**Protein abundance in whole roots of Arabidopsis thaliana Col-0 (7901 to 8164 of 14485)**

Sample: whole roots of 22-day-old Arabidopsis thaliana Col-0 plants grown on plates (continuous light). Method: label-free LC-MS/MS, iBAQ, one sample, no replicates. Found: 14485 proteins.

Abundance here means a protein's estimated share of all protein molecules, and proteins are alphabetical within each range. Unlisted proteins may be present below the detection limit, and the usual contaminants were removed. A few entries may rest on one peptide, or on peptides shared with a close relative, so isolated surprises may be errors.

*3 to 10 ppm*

| gene name | description |
| --- | --- |
| 4CL3 | 4-coumarate--CoA ligase 3 |
| ABCB21 | ABC transporter B family member 21 |
| ABCC5 | ABC transporter C family member 5 |
| ACA9 | Calcium-transporting ATPase 9, plasma membrane-type |
| ACR5 | ACT domain-containing protein ACR5 |
| AFB3 | Protein AUXIN SIGNALING F-BOX 3 |
| AHL7 | AT-hook motif nuclear-localized protein 7 |
| ALG12 | Dol-P-Man:Man(7)GlcNAc(2)-PP-Dol alpha-1,6-mannosyltransferase |
| APS3 | ATP-sulfurylase 3, chloroplastic |
| APUM23 | Pumilio homolog 23 |
| ARP | DNA-(apurinic or apyrimidinic site) endonuclease, chloroplastic |
| ARPC3 | Actin-related protein 2/3 complex subunit 3 |
| ARR4 | Two-component response regulator ARR4 |
| AS1 | Transcription factor AS1 |
| At1g01930 | Uncharacterized protein At1g01930 |
| At1g02890 | AAA+ ATPase domain-containing protein |
| At1g03530 | H/ACA ribonucleoprotein complex non-core subunit NAF1 |
| At1g04420 | Aldo/keto reducatase family protein |
| At1g06470 | Probable sugar phosphate/phosphate translocator At1g06470 |
| At1g07840 | AT1G07840 protein |
| At1g08170 | Histone H2B.2 |
| At1g14345 | NAD(P)-linked oxidoreductase superfamily protein |
| At1g14990 | (thale cress) hypothetical protein |
| At1g15870 | Mitochondrial glycoprotein family protein |
| At1g16930 | F-box/FBD/LRR-repeat protein At1g16930 |
| At1g18180 | 3-oxo-5-alpha-steroid 4-dehydrogenase (DUF1295) |
| At1g18850 | Uncharacterized protein |
| At1g28570 | GDSL esterase/lipase At1g28570 |
| At1g47271 | Cystathionine beta-synthase (CBS) family protein |
| At1g48460 | Uncharacterized protein |
| At1g52790 | Oxidoreductase |
| At1g54120 | (thale cress) hypothetical protein |
| At1g54610 | Probable serine/threonine-protein kinase At1g54610 |
| At1g55830 | (thale cress) hypothetical protein |
| At1g58025 | DNA-binding bromodomain-containing protein |
| At1g64500 | F1N19.7 |
| At1g68185 | Ubiquitin-like superfamily protein |
| At1g68730 | DNL-type domain-containing protein |
| At1g69020 | Prolyl endopeptidase |
| At1g72690 | At1g72690 |
| At1g80720 | At1g80720 |
| At2g03667 | Asparagine synthase family protein |
| At2g21480 | Probable receptor-like protein kinase At2g21480 |
| At2g24280 | Alpha/beta-Hydrolases superfamily protein |
| At2g25560 | At2g25560/F13B15.22 |
| At2g25720 | Uncharacterized protein |
| At2g25730 | Zinc finger FYVE domain protein |
| At2g26200 | Methyltransferase type 12 domain-containing protein |
| At2g27590 | Expressed protein |
| At2g28480 | (thale cress) hypothetical protein |
| At2g31340 | Emb1381 |
| At2g32000 | DNA topoisomerase 3-beta |
| At2g33600 | CRL2 |
| At2g34530 | Transmembrane protein |
| At2g34750 | RNA polymerase I specific transcription initiation factor RRN3 protein |
| At2g40090 | Putative ABC1 protein At2g40090 |
| At2g40780 | Nucleic acid-binding, OB-fold-like protein |
| At2g43630 | Nucleusenvelope protein |
| At2g45720 | (thale cress) hypothetical protein |
| At2g46150 | Late embryogenesis abundant protein LEA-2 subgroup domain-containing protein |
| At3g03120 | ADP-ribosylation factor |
| At3g04180 | Germin-like protein subfamily 1 member 4 |
| At3g09080 | Transducin/WD40 repeat-like superfamily protein |
| At3g16895 | Defensin-like protein 47 |
| At3g19430 | Late embryogenesis abundant protein-related / LEA protein-like protein |
| At3g19440 | RNA pseudouridine synthase 4, mitochondrial |
| At3g46920 | Kinase superfamily with octicosapeptide/Phox/Bem1p domain-containing protein |
| AT3G46930 |  |
| At3g47010 | Glycosyl hydrolase family protein |
| At3g48540 | dCMP deaminase |
| AT3G49490 |  |
| At3g50280 | Uncharacterized acetyltransferase At3g50280 |
| At3g51120 | Zinc finger CCCH domain-containing protein 44 |
| At3g51640 | Stress response NST1-like protein |
| At3g54350 | (thale cress) hypothetical protein |
| At3g55160 | (thale cress) hypothetical protein |
| At3g55960 | (thale cress) hypothetical protein |
| At3g56510 | RRM domain-containing protein |
| At3g58760 | Integrin-linked protein kinase family |
| At3g59110 | non-specific serine/threonine protein kinase |
| AT4G00800 |  |
| At4g01860 | At4g01860 |
| At4g08240 | At4g08240 |
| At4g11680 | E3 ubiquitin-protein ligase At4g11680 |
| At4g13550 | Uncharacterized protein At4g13550 |
| AT4G15820 |  |
| At4g18230 | UDP-N-acetylglucosamine transferase subunit ALG14 |
| At4g26190 | Uncharacterized protein At4g26190 |
| At4g28703 | (thale cress) hypothetical protein |
| At4g34950 | Uncharacterized protein |
| At4g36010 | Pathogenesis-related thaumatin superfamily protein |
| At4g39955 | Alpha/beta-Hydrolases superfamily protein |
| At5g02130 | Tetratricopeptide repeat (TPR)-like superfamily protein |
| At5g04070 | At5g04070 |
| At5g07590 | WD repeat-containing protein WRAP73 |
| AT5G11850 |  |
| At5g14140 | (thale cress) hypothetical protein |
| At5g16900 | Probable LRR receptor-like serine/threonine-protein kinase At5g16900 |
| At5g18920 | CHCH domain-containing protein |
| At5g19340 | At5g19340 |
| At5g22200 | Late embryogenesis abundant (LEA) hydroxyproline-rich glycoprotein family |
| At5g24450 | Transcription factor IIIC, subunit 5 |
| At5g25590 | Uncharacterized protein |
| At5g26610 | At5g26610 |
| At5g38930 | Germin-like protein subfamily 1 member 10 |
| At5g39490 | Probable F-box protein At5g39490 |
| At5g39840 | DExH-box ATP-dependent RNA helicase DExH18, mitochondrial |
| At5g39970 | Glucose/Sorbosone dehydrogenase domain-containing protein |
| At5g40590 | DC1 domain-containing protein |
| AT5G45760 |  |
| At5g46780 | VQ domain-containing protein |
| At5g47940 | 40S ribosomal protein S27 |
| At5g49110 | Fanconi anemia group I-like protein |
| AT5G50340 |  |
| AT5G50650 |  |
| At5g52960 | (thale cress) hypothetical protein |
| At5g53540 | AAA+ ATPase domain-containing protein |
| At5g57040 | VOC domain-containing protein |
| At5g57170 | L-dopachrome isomerase |
| At5g58920 | Homeobox prospero protein |
| At5g62950 | DNA-directed RNA polymerase III subunit RPC9 |
| AT5G63040 |  |
| ATG1A | Serine/threonine-protein kinase ATG1a |
| ATG4A | Cysteine protease ATG4a |
| AUG6 | AUGMIN subunit 6 |
| B'BETA | Serine/threonine protein phosphatase 2A 57 kDa regulatory subunit B' beta isoform |
| BBD1 | Bifunctional nuclease 1 |
| BBX19 | B-box zinc finger protein 19 |
| BRIX1-1 | Ribosome biogenesis protein BRX1 homolog 1 |
| CAD6 | Probable cinnamyl alcohol dehydrogenase 6 |
| CALS1 | Callose synthase 1 |
| CAP-D2 | Condensin-1 complex subunit CAP-D2 |
| CASP4 | Casparian strip membrane protein 4 |
| CAT9 | Cationic amino acid transporter 9, chloroplastic |
| CDC48C | Cell division control protein 48 homolog C |
| CDKB2-1 | Cyclin-dependent kinase B2-1 |
| CHR5 | Protein CHROMATIN REMODELING 5 |
| CKL7 | Casein kinase 1-like protein 7 |
| COPT5 | Copper transporter 5 |
| COX6B-3 | Cytochrome c oxidase subunit 6b-3 |
| CPK7 | Calcium-dependent protein kinase 7 |
| CPL3 | RNA polymerase II C-terminal domain phosphatase-like 3 |
| CRK17 | Cysteine-rich receptor-like protein kinase 17 |
| CRK3 | Cysteine-rich receptor-like protein kinase 3 |
| CSLA3 | Probable glucomannan 4-beta-mannosyltransferase 3 |
| CST | Probable serine/threonine-protein kinase CST |
| CSY5 | Citrate synthase 5, mitochondrial |
| CXE11 | Probable carboxylesterase 11 |
| CYP81D11 | Cytochrome P450 81D11 |
| CYP81D8 |  |
| CYP94C1 | Cytochrome P450 94C1 |
| CYP97C1 | Carotene epsilon-monooxygenase, chloroplastic |
| D6PKL1 | Serine/threonine-protein kinase D6PKL1 |
| DEGP8 | Protease Do-like 8, chloroplastic |
| ENP1 | Bystin |
| ERF053 | Ethylene-responsive transcription factor ERF053 |
| FAS2 | Chromatin assembly factor 1 subunit FAS2 |
| FKGP | Bifunctional fucokinase/GDP-fucose pyrophosphorylase |
| FLAP1 | FLUCTUATING-LIGHT-ACCLIMATION protein 1, chloroplastic |
| FPP1 | Filament-like plant protein 1 |
| FRS12 | Protein FAR1-RELATED SEQUENCE 12 |
| FTCD-L | Formiminotransferase cyclodeaminase-like protein |
| FTIP3 | FT-interacting protein 3 |
| FTRA2 | Ferredoxin-thioredoxin reductase subunit A2, chloroplastic |
| GAD4 | Glutamate decarboxylase 4 |
| GAUT6 | Probable galacturonosyltransferase 6 |
| GCP4 | Gamma-tubulin complex component 4 |
| GGCT2;2 | Gamma-glutamylcyclotransferase 2-2 |
| GGPPS9 | Geranylgeranyl pyrophosphate synthase 9, chloroplastic |
| GLX2-1 | Hydroxyacylglutathione hydrolase 1, mitochondrial |
| GSTF13 | Glutathione S-transferase F13 |
| GSTL2 | Glutathione S-transferase L2, chloroplastic |
| HCF164 | Thioredoxin-like protein HCF164, chloroplastic |
| HDA9 | Histone deacetylase 9 |
| HIPP05 | Heavy metal-associated isoprenylated plant protein 5 |
| HIRA | Protein HIRA |
| HMA5 | Probable copper-transporting ATPase HMA5 |
| HSD3 | 11-beta-hydroxysteroid dehydrogenase-like 3 |
| HVA22A | HVA22-like protein a |
| HVT1 | DExH-box ATP-dependent RNA helicase DExH6 |
| IAA16 | Auxin-responsive protein IAA16 |
| IAN13 | Immune-associated nucleotide-binding protein 13 |
| ING2 | PHD finger protein ING2 |
| IP5P1 | Type I inositol polyphosphate 5-phosphatase 1 |
| IPT9 | tRNA dimethylallyltransferase 9 |
| JMJ24 | E3 ubiquitin-protein ligase JMJ24 |
| JMJ27 | Lysine-specific demethylase JMJ27 |
| KTN80.3 | Katanin p80 WD40 repeat-containing subunit B1 homolog KTN80.3 |
| L2HGDH | L-2-hydroxyglutarate dehydrogenase, mitochondrial |
| LPP1 | Lipid phosphate phosphatase 1 |
| LPPE1 | Lipid phosphate phosphatase epsilon 1, chloroplastic |
| LUP1 | Lupeol synthase 1 |
| MED10B | Mediator of RNA polymerase II transcription subunit 10b |
| MEFG1 | Elongation factor G-1, mitochondrial |
| MINE1 | Cell division topological specificity factor homolog, chloroplastic |
| MLO8 | MLO-like protein 8 |
| MORC1 | Protein MICRORCHIDIA 1 |
| MRS2-3 | Magnesium transporter MRS2-3 |
| MSRB7 | Peptide methionine sulfoxide reductase B7 |
| MUB4 | Membrane-anchored ubiquitin-fold protein 4 |
| NAKR1 | Protein SODIUM POTASSIUM ROOT DEFECTIVE 1 |
| NIK2 | Protein NSP-INTERACTING KINASE 2 |
| NIT4 | Bifunctional nitrilase/nitrile hydratase NIT4 |
| NLP1 | Protein NLP1 |
| NPR2 | Regulatory protein NPR2 |
| NPSN12 | Novel plant SNARE 12 |
| NRPD4 | DNA-directed RNA polymerases IV and V subunit 4 |
| NUDT20 | Nudix hydrolase 20, chloroplastic |
| OCT1 | Mitochondrial intermediate peptidase, mitochondrial |
| OFUT30 | O-fucosyltransferase 30 |
| OSCA1.3 | Hyperosmolality-gated Ca2+ permeable channel 1.3 |
| P85 | Senescence/dehydration-associated protein At4g35985, chloroplastic |
| PAE10 | Pectin acetylesterase 10 |
| PAT1H2 | Protein PAT1 homolog 2 |
| PCH2 | Pachytene checkpoint protein 2 homolog |
| PCR11 | Protein PLANT CADMIUM RESISTANCE 11 |
| PDLP8 | Plasmodesmata-located protein 8 |
| PDS5E | Sister chromatid cohesion protein PDS5 homolog E |
| PER19 | Peroxidase 19 |
| PHL3 | Protein PHR1-LIKE 3 |
| PHO1;H3 | Phosphate transporter PHO1 homolog 3 |
| PHT2-1 | Inorganic phosphate transporter 2-1, chloroplastic |
| PILS6 | Protein PIN-LIKES 6 |
| PME53 | Probable pectinesterase 53 |
| PP2A9 | Protein PHLOEM PROTEIN 2-LIKE A9 |
| PSD1 | Phosphatidylserine decarboxylase proenzyme 1, mitochondrial |
| PTST | Protein PTST homolog 3, chloroplastic |
| PUMP2 | Mitochondrial uncoupling protein 2 |
| QRT2 | Polygalacturonase QRT2 |
| RABA6A | Ras-related protein RABA6a |
| RALFL32 | Protein RALF-like 32 |
| RBL19 | Rhomboid-like protein 19 |
| RBOHG | Putative respiratory burst oxidase homolog protein G |
| RIPK | Serine/threonine-protein kinase RIPK |
| RLT1 | Homeobox-DDT domain protein RLT1 |
| RPS19B | Small ribosomal subunit protein eS19y |
| rps2 | Small ribosomal subunit protein uS2c |
| RUK | Serine/threonine-protein kinase RUNKEL |
| SAC4 | Phosphoinositide phosphatase SAC4 |
| SAP7 | Zinc finger A20 and AN1 domain-containing stress-associated protein 7 |
| SCY1 | Preprotein translocase subunit SCY1, chloroplastic |
| SKL2 | Probable inactive shikimate kinase like 2, chloroplastic |
| SLK1 | Probable transcriptional regulator SLK1 |
| SNL3 | Paired amphipathic helix protein Sin3-like 3 |
| SRF3 | Protein STRUBBELIG-RECEPTOR FAMILY 3 |
| SRK2C | Serine/threonine-protein kinase SRK2C |
| SRL1 | Pre-mRNA splicing factor SR-like 1 |
| SRX | Sulfiredoxin, chloroplastic/mitochondrial |
| SUVH1 | Histone-lysine N-methyltransferase, H3 lysine-9 specific SUVH1 |
| TCP14 | Transcription factor TCP14 |
| TK1B | Thymidine kinase b |
| TOM2AH3 | Tetraspanin-19 |
| TRB1 | Telomere repeat-binding factor 1 |
| TRX7 | Thioredoxin H7 |
| UBP27 | Ubiquitin carboxyl-terminal hydrolase 27 |
| UGT84A1 | UDP-glycosyltransferase 84A1 |
| UGT85A1 | UDP-glycosyltransferase 85A1 |
| UGT92A1 | UDP-glycosyltransferase 92A1 |
| URGT2 | UDP-rhamnose/UDP-galactose transporter 2 |
| WNK11 | Probable serine/threonine-protein kinase WNK11 |
| XTH15 | Xyloglucan endotransglucosylase/hydrolase protein 15 |
| XYN1 | Endo-1,4-beta-xylanase 1 |
| Y3IP1 | Ycf3-interacting protein 1, chloroplastic |
| ZFN1 | Zinc finger CCCH domain-containing protein 33 |